# Metabolite changes from deleting the regulator ccpE in a Staphylococcus aureus citB (aconitase) mutant

CcpE is a LysR-type transcriptional regulator of S. aureus that is activated by citrate and controls genes of the TCA cycle, iron uptake and virulence. A citB (aconitase) transposon mutant accumulates intracellular citrate. Removing ccpE from this mutant leaves citrate high but blocks its signalling through CcpE. Cells of strain Newman were grown 12 hours in tryptone soya broth and analysed by HILIC LC-MS in positive ion mode.

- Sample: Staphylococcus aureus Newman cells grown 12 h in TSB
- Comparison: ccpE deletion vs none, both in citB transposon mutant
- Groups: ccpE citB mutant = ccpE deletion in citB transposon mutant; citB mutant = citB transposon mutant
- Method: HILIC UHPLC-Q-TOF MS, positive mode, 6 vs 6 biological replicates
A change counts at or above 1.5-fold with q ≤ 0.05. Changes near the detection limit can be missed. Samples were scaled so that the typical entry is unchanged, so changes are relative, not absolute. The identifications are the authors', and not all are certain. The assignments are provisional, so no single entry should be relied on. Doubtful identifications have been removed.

Of 50 compounds compared, 9 were higher and 5 lower in “ccpE citB mutant” than in “citB mutant”.

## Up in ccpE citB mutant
name	fold	consistent_replicates
Pyroglutamic acid	3.4x	6/6
Methionine	2x	6/6
Pro-Gln	1.8x	6/6
Adenosine	1.8x	6/6
Ile-Pro	1.8x	6/6
Pro-Val	1.7x	6/6
Phe-Pro	1.7x	6/6
Acadesine	1.7x	6/6
Pro-Glu	1.6x	6/6

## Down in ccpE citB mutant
molecule	fold	consistent_replicates
Phosphoserine	4.1x	6/6
Arginine	2.1x	6/6
3-Phosphoglyceric acid	1.8x	6/6
CDP	1.7x	6/6
GDP	1.7x	6/6

The shifts closely resemble those seen when citrate synthesis is blocked in the same background: pyroglutamic acid, methionine and several proline-containing dipeptides are higher, and phosphoserine, 3-phosphoglyceric acid, CDP and GDP are lower. Citric acid itself is not among the changed compounds. This fits CcpE acting downstream of citrate rather than controlling how much of it accumulates.